## TG 47:4

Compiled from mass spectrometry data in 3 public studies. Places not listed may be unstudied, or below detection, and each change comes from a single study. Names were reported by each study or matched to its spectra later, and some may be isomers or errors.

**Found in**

  young adult (Caenorhabditis elegans) [1 study]
  breast milk (Homo sapiens) [1 study]
  ovary (Mytilus edulis) [1 study]

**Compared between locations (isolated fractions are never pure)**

  ovary vs testis, in Mytilus edulis: 38-fold higher (n=43)